Title: Metabolites detected in dry seeds of soybean cultivar Suinong14 at 115 days (negative-mode LC-MS)

Mature dry seeds of soybean (Glycine max) cultivar Suinong14 were harvested 115 days after sowing and surveyed by untargeted reverse-phase LC-MS in negative mode. Suinong14 is the recurrent parent of a chromosome segment substitution population built with a wild soybean donor to study seed protein and oil content. During desiccation, soybean seeds accumulate soluble galactosyl sugars that help them tolerate drying.

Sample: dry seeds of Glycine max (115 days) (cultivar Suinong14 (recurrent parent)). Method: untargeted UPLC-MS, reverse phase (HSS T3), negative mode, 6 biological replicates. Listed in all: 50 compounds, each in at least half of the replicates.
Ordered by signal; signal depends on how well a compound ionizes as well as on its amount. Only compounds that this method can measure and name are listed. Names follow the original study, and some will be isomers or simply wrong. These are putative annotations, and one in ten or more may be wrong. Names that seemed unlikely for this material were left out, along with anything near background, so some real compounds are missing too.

Citric acid; Glu-Phe; Isocitric acid; Stachyose; Malic acid; 6''-O-Acetyldaidzin; Raffinose; LPE 18:2; LPG 16:0; Gluconic acid; Galactopinitol B; Aconitic acid; Soyasaponin beta-A; Uridine.
LPE 16:0; Homoglutathione; Soyasaponin A1; LPI 18:2; Succinic acid; Tryptophan; Pantothenic acid; Soyacerebroside I; Glutamic acid; LPE 18:3; LPE 18:1; 2-Isopropylmalic acid; LPC 16:0; Citramalic acid.
LPA 18:2; 4-Hydroxycinnamic acid; Glu-Ile; AMP; 6''-O-Acetylglycitin; Soyasaponin A3; Glu-Val; 2-Oxoglutaric acid; LPE 18:0; Nicotinic acid; Isoliquiritigenin; Glu-His; 2,7,4'-Trihydroxyisoflavanone; Glycinol.
Ferulic acid; Gly-Phe; His-Pro; Gly-Tyr; Glycerol 3-phosphate; Gly-Trp; Ile-Trp; Gln-Ala.

Stachyose, raffinose and galactopinitol B are detected. These are galactosyl sugars that build up as the seed dries. Homoglutathione, the glutathione analogue typical of legumes, is present, as are acetylated isoflavone glucosides and soyasaponins. The highly ranked Glu-Phe annotation can't tell alpha- from gamma-linked glutamyl peptides.